**Cytosine**

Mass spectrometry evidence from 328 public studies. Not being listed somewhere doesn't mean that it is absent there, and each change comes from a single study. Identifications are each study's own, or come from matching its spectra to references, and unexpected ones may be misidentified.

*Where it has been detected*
feces (Mus musculus): 41 studies
feces (Homo sapiens): 27 studies
cecal contents (Mus musculus): 10 studies
blood plasma (Homo sapiens): 9 studies
liver (Mus musculus): 8 studies
urine (Homo sapiens): 6 studies
colon contents (Mus musculus): 6 studies
rumen fluid (Bos taurus): 5 studies
cecal contents (Gallus gallus): 5 studies
blood serum (Homo sapiens): 5 studies
blood plasma (Mus musculus): 5 studies
blood serum (Mus musculus): 5 studies
feces (Rattus norvegicus): 5 studies
cultured cells (Escherichia coli): 4 studies
cecal contents (Rattus norvegicus): 4 studies
saliva (Homo sapiens): 3 studies
hippocampus (Mus musculus): 3 studies
cultured cells (Salmonella enterica): 3 studies
leaf (Arabidopsis thaliana): 2 studies
feces (Bos taurus): 2 studies
rectal contents (Bos taurus): 2 studies
nasal lavage fluid (Homo sapiens): 2 studies
HepG2 cells (Homo sapiens): 2 studies
breast milk (Homo sapiens): 2 studies
colon (Mus musculus): 2 studies
heart (Mus musculus): 2 studies
grain (Oryza sativa): 2 studies
rumen fluid (Ovis aries): 2 studies
esophagus (Rattus norvegicus): 2 studies
leaf (Solanum lycopersicum): 2 studies
intestinal contents (Acrossocheilus fasciatus): 1 study
skin (Ahaetulla prasina): 1 study
leaf (Amaranthus caudatus): 1 study
seed (Amaranthus caudatus): 1 study
leaf (Amaranthus cruentus): 1 study
seed (Amaranthus cruentus): 1 study
leaf (Amaranthus hypochondriacus): 1 study
seed (Amaranthus hypochondriacus): 1 study
jejunal contents (Anas platyrhynchos): 1 study
embryo (Anopheles gambiae): 1 study
hindgut (Apis mellifera): 1 study
leaf (Arabidopsis thaliana with Botrytis cinerea): 1 study
whole plant (Arabidopsis thaliana): 1 study
leaf (Arabidopsis thaliana with Pseudomonas syringae): 1 study
mycelium (Aspergillus fumigatus): 1 study
polyp (Aurelia coerulea): 1 study
polyp (Aurelia coerulea with Bacillus paramycoides): 1 study
fruiting body (Auricularia heimuer): 1 study
coelomic fluid (Azumapecten farreri): 1 study
taproot (Beta vulgaris): 1 study
midgut (Bombyx mori): 1 study
rumen fluid (Bos grunniens): 1 study
jejunum (Bos grunniens): 1 study
jejunum (Bos grunniens with Escherichia coli): 1 study
jejunum (Bos grunniens with Escherichia coli with Pediococcus pentosaceus): 1 study
rumen epithelium (Bos taurus): 1 study
jejunal contents (Bos taurus): 1 study
mesophyll cells (Brassica napus): 1 study
whole organism (Caenorhabditis elegans): 1 study
leaf (Camellia sinensis): 1 study
rectal contents (Capra hircus): 1 study
rumen fluid (Capra hircus): 1 study
feces (Capra hircus): 1 study
blood serum (Capra hircus): 1 study
ovary (Capra hircus): 1 study
feces (Cervus elaphus): 1 study
cultured cells (Chaetoceros affinis): 1 study
seed (Chenopodium quinoa): 1 study
cultured cells (Chlamydomonas reinhardtii): 1 study
cultured cells (Chlorella): 1 study
cultured cells (Chlorella sp.): 1 study
cultured cells (Chromochloris zofingiensis): 1 study
visceral mass (Corbicula fluminea): 1 study
cultured cells (Coscinodiscus granii): 1 study
cultured cells (Coscinodiscus granii with Lagenisma coscinodisci): 1 study
CHO cells (Cricetulus griseus): 1 study
root (Cucurbita pepo): 1 study
larva (Danio rerio): 1 study
head (Drosophila melanogaster): 1 study
intestine (Eleutheronema tetradactylum): 1 study
epidermis (Epinephelus fuscoguttatus x Epinephelus lanceolatus): 1 study
floral nectar (Eriobotrya japonica): 1 study
honey (Eriobotrya japonica): 1 study
hepatopancreas (Eriocheir sinensis): 1 study
feces (Felis catus): 1 study
root (Fragaria x ananassa): 1 study
mycelium (Fusarium oxysporum): 1 study
cecum (Gallus gallus): 1 study
jejunal contents (Gallus gallus): 1 study
feces (Gallus gallus): 1 study
liver (Gallus gallus): 1 study
cultured cells (Gephyrocapsa oceanica): 1 study
hemolymph (Glossina morsitans morsitans): 1 study
cultured cells (Hannaella zeae): 1 study
HONE-1 cells (Homo sapiens): 1 study
colorectal tumor (Homo sapiens): 1 study
vagina (Homo sapiens): 1 study
colostrum (Homo sapiens): 1 study
stomach (Homo sapiens): 1 study
seminal plasma (Homo sapiens): 1 study
gastric cancer cell lines (Homo sapiens): 1 study
bronchial epithelial lining fluid (Homo sapiens): 1 study
sputum (Homo sapiens): 1 study
skin (Homo sapiens): 1 study
patient-derived xenograft tumor (Homo sapiens with Mus musculus): 1 study
breast tumor (Homo sapiens): 1 study
meconium (Homo sapiens): 1 study
oropharynx (Homo sapiens): 1 study
SCC13 cells (Homo sapiens): 1 study
neuroepithelial stem cells (Homo sapiens): 1 study
ascending aorta (Homo sapiens): 1 study
pancreas (Homo sapiens): 1 study
Panc 10.05 cells (Homo sapiens): 1 study
ISE6 cells (Ixodes scapularis): 1 study
ISE6 cells (Ixodes scapularis with Anaplasma phagocytophilum): 1 study
ISE6 cells (Ixodes scapularis with Borrelia burgdorferi): 1 study
ISE6 cells (Ixodes scapularis with Rickettsia buchneri): 1 study
mycelium (Kitasatospora aureofaciens): 1 study
cultured cells (Klebsiella pneumoniae): 1 study
promastigotes (Leishmania lainsoni): 1 study
axenic amastigotes (Leishmania lainsoni): 1 study
anterior insular cortex (Macaca fascicularis): 1 study
parietal cortex (Macaca fascicularis): 1 study
primary visual cortex (Macaca fascicularis): 1 study
hepatopancreas (Macrobrachium rosenbergii): 1 study
seed (Medicago truncatula): 1 study
cerebral cortex (Mus musculus): 1 study
intestinal contents (Mus musculus): 1 study
lung (Mus musculus): 1 study
duodenal contents (Mus musculus): 1 study
jejunal contents (Mus musculus): 1 study
ileal contents (Mus musculus): 1 study
bone marrow-derived dendritic cells (Mus musculus): 1 study
heart left ventricle (Mus musculus): 1 study
feces (Mus musculus with Rhizopus microsporus): 1 study
Kupffer cells (Mus musculus): 1 study
jejunum (Mus musculus): 1 study
feces (Mus musculus with Limosilactobacillus fermentum): 1 study
MSIE cells (Mus musculus): 1 study
gastrocnemius muscle (Mus musculus): 1 study
colorectal tumor (Mus musculus): 1 study
colonic contents (Mus musculus): 1 study
gut contents (Mus musculus): 1 study
stomach (Mus musculus): 1 study
heart ventricle (Mus musculus): 1 study
epididymal white adipose tissue (Mus musculus): 1 study
visceral white adipose tissue (Mus musculus): 1 study
placenta (Mus musculus): 1 study
fetal serum (Mus musculus): 1 study
peritoneal macrophages (Mus musculus): 1 study
quadriceps muscle (Mus musculus): 1 study
brain (Mus musculus): 1 study
leaf (Nicotiana tabacum): 1 study
root (Nicotiana tabacum): 1 study
cultured cells (Nostoc sp.): 1 study
abdominal aorta (Oryctolagus cuniculus): 1 study
seed (Oryza sativa): 1 study
colonic contents (Ovis aries): 1 study
feces (Ovis aries): 1 study
rumen contents (Ovis aries): 1 study
longissimus dorsi muscle (Ovis aries): 1 study
feces (Panthera tigris altaica): 1 study
rhizome (Paris polyphylla): 1 study
cultured cells (Pasteurella multocida): 1 study
hemolymph (Plagiodera versicolora): 1 study
cultured cells (Prochlorococcus marinus): 1 study
cultured cells (Proteus mirabilis): 1 study
cultured cells (Prymnesium polylepis): 1 study
cultured cells (Pseudomonas aeruginosa): 1 study
cultured cells (Pseudomonas protegens): 1 study
liver (Rattus norvegicus): 1 study
blood serum (Rattus norvegicus): 1 study
kidney (Rattus norvegicus): 1 study
intestinal contents (Rattus norvegicus): 1 study
blood plasma (Rattus norvegicus): 1 study
feces (Rhinolophus ferrumequinum): 1 study
cultured cells (Saccharomyces cerevisiae): 1 study
gill (Scapharca subcrenata): 1 study
intestinal contents (Siniperca chuatsi): 1 study
root tip (Solanum lycopersicum): 1 study
cultured cells (Staphylococcus aureus): 1 study
cultured cells (Streptococcus pneumoniae): 1 study
cultured cells (Streptomyces clavuligerus): 1 study
cultured cells (Streptomyces virginiae): 1 study
blood serum (Sus scrofa): 1 study
feces (Sus scrofa): 1 study
cervix (Sus scrofa): 1 study
jejunum (Sus scrofa): 1 study
heart (Sus scrofa): 1 study
ileum (Sus scrofa): 1 study
cultured cells (Synechococcus sp.): 1 study
pupa (Telenomus remus): 1 study
cultured cells (Thalassiosira pseudonana): 1 study
feces (Trachemys scripta elegans): 1 study
leaf (Vitis vinifera): 1 study
rhizosphere soil (microbial community): 1 study
grassland soil (microbial community): 1 study
pasture forage (microbial community): 1 study
forest soil (microbial community): 1 study
rhizosphere soil (microbial community with Solanum lycopersicum): 1 study
rhizosphere soil (microbial community with Solanum lycopersicum with Ralstonia solanacearum): 1 study
rhizosphere soil (microbial community with Zea mays): 1 study
compost (microbial community with Agaricus bisporus): 1 study
fermented vegetable (microbial community with Brassica napus with Allium chrysanthum): 1 study
supragingival dental plaque (microbial community with Homo sapiens): 1 study
coastal seawater (microbial community): 1 study
rhizosphere soil (microbial community with Glycine max): 1 study

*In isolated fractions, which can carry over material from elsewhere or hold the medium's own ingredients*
cultured cells, culture medium (Akkermansia muciniphila): 1 study
cultured cells, extracellular vesicles (Alicyclobacillus acidoterrestris): 1 study
cell suspension culture, soluble fraction (Arabidopsis thaliana): 1 study
cultured cells, culture medium (Aspergillus fumigatus): 1 study
cultured cells, extracellular vesicles (Bacillus subtilis): 1 study
root exudates (Brassica rapa): 1 study
duodenum, mucus (Camelus bactrianus): 1 study
jejunum, mucus (Camelus bactrianus): 1 study
ileum, mucus (Camelus bactrianus): 1 study
flower, culture medium (Dendrobium officinale): 1 study
culture medium (Enterobacter ludwigii): 1 study
cultured cells, culture medium (Enterococcus faecium): 1 study
cell lysate, cell extract (Escherichia coli): 1 study
cultured cells, culture medium (Escherichia coli): 1 study
root, root exudates (Glycine max): 1 study
seawater, dissolved metabolites (Gorgonia ventalina): 1 study
Ect1/E6E7 cells, culture medium (Homo sapiens with Lactobacillus crispatus): 1 study
End1/E6E7 cells, culture medium (Homo sapiens with Lactobacillus crispatus): 1 study
VK2/E6E7 cells, culture medium (Homo sapiens with Lactobacillus crispatus): 1 study
Caco-2 cells, culture medium (Homo sapiens): 1 study
HepG2 cells, culture medium (Homo sapiens): 1 study
cultured cells, culture medium (Klebsiella aerogenes): 1 study
cultured cells, culture medium (Lacticaseibacillus rhamnosus): 1 study
cultured cells, culture medium (Lactobacillus crispatus): 1 study
cultured cells, culture medium (Limosilactobacillus fermentum): 1 study
MSIE cells, culture medium (Mus musculus): 1 study
root, root exudates (Musa acuminata): 1 study
seawater, dissolved metabolites (Plexaura homomalla): 1 study
seawater, dissolved metabolites (Porites astreoides): 1 study
cultured cells, culture medium (Providencia stuartii): 1 study
seawater, dissolved metabolites (Pseudodiploria strigosa): 1 study
cultured cells, culture medium (Rhizopus microsporus): 1 study
seawater, dissolved metabolites (Siderastrea siderea): 1 study
seawater, dissolved fraction (microbial community): 1 study
synthetic bacterial community culture, culture medium (microbial community): 1 study
seawater, dissolved metabolites (microbial community): 1 study
biological soil crust, soil water (microbial community): 1 study
coral reef seawater, dissolved organic matter (microbial community): 1 study

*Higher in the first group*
axenic amastigotes of Leishmania lainsoni EGFP clone; potassium antimonyl tartrate (48 h) vs untreated exponential phase, axenic amastigotes: 5.9× (n=4)
blood serum of 24-week-old FVB mice; high-fat diet vs control diet, both Hi-MYC: 6.3× (n=6)
blood serum of 7-week-old female C57BL/6 mice; Charles River (hyperparasitemia-susceptible) vs Jackson (resistant) vendor mice: 2.5× (n=6)
cultured bloodstream-form Trypanosoma brucei brucei Lister 427; S-MGB-234 (0.8 µM, 8 h) vs DMSO vehicle: 3.7× (n=4)
human breast milk from lactating women; maternal HIV infection (on antiretroviral therapy) vs no HIV: 1.8× (n=22)
cecal content of 7-week-old female C57BL/6 mice; Charles River (hyperparasitemia-susceptible) vs Jackson (resistant) vendor mice: 2.5× (n=6)
colon tissue of male C57BL/6 mice; DSS-induced colitis vs healthy control: 3.9× (n=6)
cells of the halotolerant microalga Chlorella sp. AMC-2 grown in synthetic aquaculture wastewater with 100 µg/L norfloxacin; 15 ppt vs 1 ppt salinity, both with 100 µg/L norfloxacin: 3.9× (n=3)
cultured cells of the raphidophyte Heterosigma akashiwo CCMP2393; nitrogen stress vs nutrient replete: 3.4× (n=3)
cultured cells of the haptophyte Prymnesium (Chrysochromulina) polylepis CCMP1757; nitrogen stress vs nutrient replete: 2.6× (n=3)
Escherichia coli K-12 cells grown in shake flasks; stationary phase (1 d) vs exponential phase, on glucose: 4.6× (n=3)
Escherichia coli K-12 cells grown in shake flasks; stationary phase (3 d) vs exponential phase, on glucose: 14× (n=3)
Pseudomonas protegens cells grown in NB medium with 400 mM NaCl to early log phase; algU mutant vs wild type, both under 400 mM NaCl hyperosmotic stress: 5.2× (n=6)
heads of mixed-sex adult Drosophila melanogaster on the iso31 background; redeye mutant vs iso31 control: 3.1× (n=5)
left ventricular myocardium of male C57BL/6J mice; myocardial ischemia-reperfusion (infarct border zone) vs sham: 3× (n=8)
mature loquat (Eriobotrya japonica) honey made by honey bees vs floral nectar of loquat (Eriobotrya japonica); loquat honey vs loquat nectar: 1.9× (n=3)
jejunal contents of 21-day-old Bamei suckling piglets; early supplementary milk replacer vs sow's milk only: 2.2× (n=17)
liver of male ICR mice; tetracycline vs saline: 2× (n=7)
liver of adult male C57BL/6J mice; high-fat diet vs standard diet, wild type: 2× (n=5)
lung tissue of mice; LPS-induced acute lung injury vs PBS: 2.5× (n=10)
lyophilized dairy products made from cow's milk; yogurt (fermented) vs non-fermented milk: quantified only in yogurt (n=5)
rhizosphere soil of tomato (Solanum lycopersicum) plants; Ralstonia solanacearum inoculated vs uninoculated, both at 25 °C: 2.5× (n=6)
rhizosphere soil of tomato (Solanum lycopersicum) plants; Ralstonia solanacearum inoculated vs uninoculated, both at 35 °C: 8.7× (n=6)
rhizosphere soil of tomato (Solanum lycopersicum) plants; 35 °C vs 25 °C, both inoculated with Ralstonia solanacearum: 3.2× (n=6)
roots of Nicotiana tabacum plants grown in rhizoboxes; chemical plus bio-organic fertilizer vs chemical fertilizer alone: 1.5× (n=3)
dissolved metabolites solid-phase extracted from 0.2 µm-filtered Caribbean seawater after 8 h incubation in tanks; Porites astreoides exudates vs seawater incubated without organisms: 2.6× (n=3)
developing grains of field-grown Oryza sativa; 42 vs 28 days after flowering, cultivar Nipponbare: 1.5× (n=4)

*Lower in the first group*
colorectal tumours of AOM/DSS-treated female C57BL/6J mice; Peptostreptococcus stomatis vs no bacterial intervention: 1.6× (n=3)
colorectal tumours of AOM/DSS-treated female C57BL/6J mice; Faecalibacterium prausnitzii plus Peptostreptococcus stomatis vs no bacterial intervention: 1.5× (n=3)
conditioned MRS medium of Lacticaseibacillus rhamnosus M2b cultures; uric acid (6400 µmol/L, 48 h) vs MRS medium alone: 1.8× (n=6)
enterotoxigenic Escherichia coli (ETEC) cells grown 18 h in LB medium; phage-resistant mutant WRP vs wild type: 1.6× (n=6)
mycelium of Streptomyces strain KH13 (Streptomyces virginiae) scraped from CPDA plates; confrontation culture with fungal pathogen vs KH13 grown alone: 5.3× (n=3)
cultured cells of the coccolithophore Gephyrocapsa oceanica RCC1303; phosphorus stress vs nutrient replete: 3.7× (n=3)
cells of Klebsiella pneumoniae clinical isolate KPC2; pooled human serum (2 h) vs RPMI 1640 medium, strain KPC2: 2.7× (n=6)
Streptococcus pneumoniae D39 cells grown in chemically defined medium; manganese stress vs untreated: 2× (n=6)
Streptococcus pneumoniae D39 cells grown in chemically defined medium; zinc stress vs untreated: 1.6× (n=6)
embryos laid by blood-fed Anopheles gambiae females; 22-24 h vs 4-6 h after laying, dsGFP control embryos: 2.1× (n=3)
embryos laid by blood-fed Anopheles gambiae females; 36-38 h vs 4-6 h after laying, dsGFP control embryos: 2.6× (n=3)
feces of mice; DSS-induced colitis vs healthy: 6× (n=9)
feces of male C57BL/6J mice; azithromycin exposure vs no antibiotic: 7.2× (n=10)
feces of mice; pseudorabies virus infection (2 dpi) vs uninfected: 2.6× (n=4)
feces of mice; high-fat diet vs control diet: 2.2× (n=3)
feces of female C57BL/6J mice; antibiotic treatment vs untreated: 30× (n=8)
Huang Suan fermented vegetable made from young rapeseed pods and Allium chrysanthum; fermentation day 15 vs day 0: 1.7× (n=3)
developing grains of field-grown Oryza sativa; 28 vs 14 days after flowering, cultivar 9311: 2.6× (n=4)
mature grains of Amaranthus cruentus; cultivar Hopi Red Dye vs Golden Giant: 1.6× (n=3)

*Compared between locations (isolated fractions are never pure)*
cerebral cortex of adult crab-eating macaques; anterior insular cortex vs parietal cortex: 1.5× higher (n=5)